== Lipids detected in negative ion mode in NIST SRM 1950 human reference plasma ==

SRM 1950 is a pooled human plasma issued by the US National Institute of Standards and Technology as a reference material for metabolomics and lipidomics. Its lipids were extracted with methyl-tert-butyl ether, separated by reversed-phase C18 liquid chromatography and annotated from tandem mass spectra acquired in negative ion mode. The study was built to test software that assigns spiked internal standards to related lipids for relative quantification.

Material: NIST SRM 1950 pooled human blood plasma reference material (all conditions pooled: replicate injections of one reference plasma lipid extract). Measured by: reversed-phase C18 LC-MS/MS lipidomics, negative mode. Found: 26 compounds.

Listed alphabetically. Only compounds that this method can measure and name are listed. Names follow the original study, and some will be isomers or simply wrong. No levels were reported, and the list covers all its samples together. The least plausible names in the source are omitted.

• alpha-Linolenic acid
• Arachidic acid
• Arachidonic acid
• Docosahexaenoic acid
• EPA
• FA 20:1
• FA 20:2
• Heptadecanoic acid
• Lauric acid
• Linoleic acid
• Myristic acid
• Oleic acid
• Palmitic acid
• Palmitoleic acid
• Pentadecanoic acid
• PI 34:1
• PI 34:2
• PI 36:1
• PI 36:2
• PI 36:3
• PI 36:4
• PI 38:3
• PI 38:4
• PI 38:5
• PI 38:6
• Stearic acid

The negative-mode lipids here fall into two groups: free fatty acids from lauric acid (12:0) to docosahexaenoic acid (22:6), including the omega-3 species EPA and docosahexaenoic acid, and phosphatidylinositols from PI 34:1 to PI 38:6. These classes form deprotonated ions readily, so this polarity suits them. Species are named only by total carbons and double bonds or by common name, so individual acyl-chain positions are not resolved. The replicates are repeat injections of one extract of a single pooled reference plasma.